Title: Metabolites in a human fecal inoculum prepared for an in vitro gut fermenter (positive-mode LC-MS)

Fresh stool from a human donor with no antibiotic use in the prior 6 months was suspended in anaerobic phosphate buffer, homogenized and cleared of debris to make the inoculum for a SHIME in vitro gut model. The SHIME (Simulator of the Human Intestinal Microbial Ecosystem) runs a fecal community through linked vessels that mimic the ascending, transverse and descending colon. Small molecules in the slurry were profiled by untargeted reversed-phase LC-MS in positive ion mode and named by matching to spectral libraries.

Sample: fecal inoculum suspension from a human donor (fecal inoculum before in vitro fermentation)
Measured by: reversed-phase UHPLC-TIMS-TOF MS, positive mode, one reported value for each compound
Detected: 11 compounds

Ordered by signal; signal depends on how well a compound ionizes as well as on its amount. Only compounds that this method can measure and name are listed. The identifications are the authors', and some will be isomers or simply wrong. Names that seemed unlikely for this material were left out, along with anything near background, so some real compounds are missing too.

12-Ketolithocholic acid; Leucine; N-Acetylcadaverine; Indole-3-propionic acid; Cyclo(Pro-Val); Nicotinic acid; Riboflavin; Glycerophosphocholine; LPC 16:0; LPC 18:0; Indolelactic acid.

A keto bile acid annotated as 12-ketolithocholic acid leads the list. Keto bile acid isomers share a mass and may not be told apart in an untargeted survey. Lower down are microbial tryptophan products (indole-3-propionic acid, indolelactic acid) and the lysine-derived N-acetylcadaverine, next to free leucine, riboflavin and lysophosphatidylcholines; the material is a single sample from one donor.